== PA 18:1_18:2 ==

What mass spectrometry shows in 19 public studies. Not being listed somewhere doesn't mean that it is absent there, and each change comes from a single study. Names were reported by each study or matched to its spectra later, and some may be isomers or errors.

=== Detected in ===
  cultured cells (Candida albicans)  2 studies
  liver (Mus musculus)  2 studies
  heart (Mus musculus)  2 studies
  seed (Camellia weiningensis)  1 study
  seed (Coffea arabica)  1 study
  mycelium (Diaporthe nobilis with Bacillus velezensis)  1 study
  mycelium (Glomerella cingulata)  1 study
  HCT116 cells (Homo sapiens)  1 study
  786-O xenograft tumor (Homo sapiens with Mus musculus)  1 study
  PANC-1 cells (Homo sapiens)  1 study
  SW1990 cells (Homo sapiens)  1 study
  skin (Mus musculus)  1 study
  bone marrow-derived megakaryocytes (Mus musculus)  1 study
  megakaryocytes (Mus musculus)  1 study
  backfat (Sus scrofa)  1 study
  liver (Sus scrofa)  1 study
  larva (Tenebrio molitor)  1 study
  berry (Vitis vinifera)  1 study

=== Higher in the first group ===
  day 3 vs day 1 of megakaryocyte differentiation — megakaryocytes differentiated in culture with thrombopoietin from bone marrow cells of C57BL/6J mice — 2.3× (n=3)
  day 7 vs day 1 of megakaryocyte differentiation — megakaryocytes differentiated in culture with thrombopoietin from bone marrow cells of C57BL/6J mice — 2× (n=3)
  FSG67 vs DMSO vehicle, both 7 days with thrombopoietin — megakaryocytes from bone marrow of C57BL/6J mice — 3.1× (n=3)
  Triacsin C vs DMSO vehicle, both 7 days with thrombopoietin — megakaryocytes from bone marrow of C57BL/6J mice — 2.2× (n=3)

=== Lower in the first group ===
  ECI2 overexpression vs negative control vector — human HCT116 colorectal cancer cells — 1.7× (n=3)
  female vs male, both XY sex chromosomes — liver of mice — 1.6× (n=11)
  female vs male, both XX sex chromosomes — liver of mice — 1.5× (n=10)
  JTC801 (3.5 µM, 12 h) vs untreated — human SW1990 pancreatic cancer cells — 1.5× (n=6)